Sedoheptulose

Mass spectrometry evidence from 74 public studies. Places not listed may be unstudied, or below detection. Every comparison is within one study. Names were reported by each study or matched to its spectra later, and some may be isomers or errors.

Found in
feces (Homo sapiens): 4 studies
blood plasma (Homo sapiens): 3 studies
blood serum (Homo sapiens): 3 studies
blood serum (Mus musculus): 3 studies
liver (Mus musculus): 3 studies
urine (Homo sapiens): 2 studies
breast milk (Homo sapiens): 2 studies
cecal contents (Mus musculus): 2 studies
brain (Mus musculus): 2 studies
leaf (Amaranthus caudatus): 1 study
leaf (Amaranthus cruentus): 1 study
leaf (Amaranthus hypochondriacus): 1 study
leaf (Arabidopsis thaliana): 1 study
leaf (Arabidopsis thaliana with Botrytis cinerea): 1 study
shoot (Arachis hypogaea): 1 study
taproot (Beta vulgaris): 1 study
milk (Bos taurus): 1 study
cultured cells (Candida glabrata): 1 study
liver (Capra hircus): 1 study
cultured cells (Chlorella sp.): 1 study
pistil (Clematis): 1 study
needle (Cryptomeria fortunei): 1 study
whole body (Drosophila melanogaster): 1 study
head (Drosophila melanogaster): 1 study
feces (Felis catus): 1 study
ileal contents (Gallus gallus): 1 study
cecal contents (Gallus gallus): 1 study
leaf (Glycine soja): 1 study
root (Glycine soja): 1 study
colorectal tumor (Homo sapiens): 1 study
H1792 cells (Homo sapiens): 1 study
colostrum (Homo sapiens): 1 study
bronchial epithelial lining fluid (Homo sapiens): 1 study
sputum (Homo sapiens): 1 study
PC-3M cells (Homo sapiens): 1 study
skin (Homo sapiens): 1 study
patient-derived xenograft tumor (Homo sapiens with Mus musculus): 1 study
meconium (Homo sapiens): 1 study
HepaRG cells (Homo sapiens): 1 study
MCF-7 cells (Homo sapiens): 1 study
MDA-MB-231 cells (Homo sapiens): 1 study
glioblastoma xenograft (Homo sapiens with Mus musculus): 1 study
pancreas (Homo sapiens): 1 study
Panc 10.05 cells (Homo sapiens): 1 study
ISE6 cells (Ixodes scapularis): 1 study
ISE6 cells (Ixodes scapularis with Anaplasma phagocytophilum): 1 study
ISE6 cells (Ixodes scapularis with Borrelia burgdorferi): 1 study
ISE6 cells (Ixodes scapularis with Rickettsia buchneri): 1 study
seed (Medicago truncatula): 1 study
root (Monochasma savatieri): 1 study
brown adipocytes (Mus musculus): 1 study
hepatocellular carcinoma (Mus musculus): 1 study
lung (Mus musculus): 1 study
blood plasma (Mus musculus): 1 study
lens (Mus musculus): 1 study
lens fiber cells (Mus musculus): 1 study
epididymal white adipose tissue (Mus musculus): 1 study
visceral white adipose tissue (Mus musculus): 1 study
bone marrow-derived macrophages (Mus musculus): 1 study
embryonic stem cells (Mus musculus): 1 study
prostate (Mus musculus): 1 study
placenta (Mus musculus): 1 study
fetal serum (Mus musculus): 1 study
cerebral cortex (Mus musculus): 1 study
embryonic fibroblasts (Mus musculus): 1 study
striatum (Mus musculus): 1 study
feces (Mus musculus): 1 study
leaf (Piper sarmentosum): 1 study
flower (Piper sarmentosum): 1 study
fruit (Piper sarmentosum): 1 study
root (Piper sarmentosum): 1 study
stem (Piper sarmentosum): 1 study
cecal content (Rattus norvegicus): 1 study
blood serum (Rattus norvegicus): 1 study
cultured cells (Saccharomyces cerevisiae): 1 study
leaf (Solanum tuberosum): 1 study
cultured cells (Streptomyces coelicolor): 1 study
cultured cells (Streptomyces virginiae): 1 study
blood serum (Sus scrofa): 1 study
heart (Sus scrofa): 1 study
bloodstream form (Trypanosoma brucei): 1 study
leaf (Vitis vinifera): 1 study
leaf (Withania somnifera): 1 study
supragingival dental plaque (microbial community with Homo sapiens): 1 study

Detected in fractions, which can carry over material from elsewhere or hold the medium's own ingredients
cultured cells, culture medium (Streptomyces sp. HU2014): 1 study

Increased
brain tissue (cortex, hippocampus and thalamus) of male C57BL/6J mice; stroke ipsilateral vs sham, 2 weeks: 2-fold (n=6)
brain tissue (cortex, hippocampus and thalamus) of male C57BL/6J mice; stroke ipsilateral vs sham, 8 weeks: 1.6-fold (n=6)
feces of female C57BL/6J mice; antibiotic treatment vs untreated: 3.4-fold (n=8)
leaves of field-grown Vitis vinifera 'Malvasia Fina' vines; esca scorched leaves vs healthy vines: 1.8-fold (n=6)
shoots of hydroponically grown peanut (Arachis hypogaea cv. Luhua 14) seedlings; salt stress then 3-day recovery vs no salt: 2.4-fold (n=6)
skin biopsies from the lower leg of older human adults; chronic venous ulcer edge vs unwounded skin: 1.8-fold (n=9)
taproots of greenhouse-grown sugarbeet (Beta vulgaris) plants; 120 d storage at 12 °C vs at harvest: 1.8-fold (n=6)
bodies (thorax and abdomen) of adult male Drosophila melanogaster (w1118CS); refed with glucose (1 h) vs fasted, on control diet: 2.2-fold (n=5)
bodies (thorax and abdomen) of adult male Drosophila melanogaster (w1118CS); high sugar diet (7 days) vs control diet, both fasted: 2-fold (n=5)

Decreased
blood serum of 7-week-old female C57BL/6 mice; Charles River (hyperparasitemia-susceptible) vs Jackson (resistant) vendor mice: 1.6-fold (n=6)
cultured bloodstream-form Trypanosoma brucei Lister 427 cells; acoziborole-resistant vs wild type, both with acoziborole: 1.8-fold (n=4)
cecal content of 7-week-old female C57BL/6 mice; Envigo (hyperparasitemia-susceptible) vs Jackson (resistant) vendor mice: 2.4-fold (n=6)
Candida glabrata cells incubated in DMEM; ASN2 deletion vs wild type, both 3 h in DMEM: 2.3-fold (n=6)
leaves of 5-6-week-old Arabidopsis thaliana plants; ino80 mutant vs wild type, 6 h after Botrytis cinerea inoculation: 1.9-fold (n=6)
leaves of 5-6-week-old Arabidopsis thaliana plants; ino80 mutant vs wild type, 12 h after Botrytis cinerea inoculation: 1.7-fold (n=6)
xenografts in Swiss nude mice of an IACS-010759-responsive patient-derived ER+ breast cancer bone metastasis model; IACS-010759 vs untreated, IACS-responsive PDX: 4.2-fold (n=5)
human PC-3M prostate cancer cells; KMT9α siRNA knockdown vs control siRNA (72 h): 7-fold (n=6)
dorsolateral prostate lobes of 24-week-old FVB mice; Hi-MYC vs wild type, both on control diet: 2.8-fold (n=6)
dorsolateral prostate lobes of 24-week-old FVB mice; Hi-MYC vs wild type, both on high-fat diet: 3.5-fold (n=6)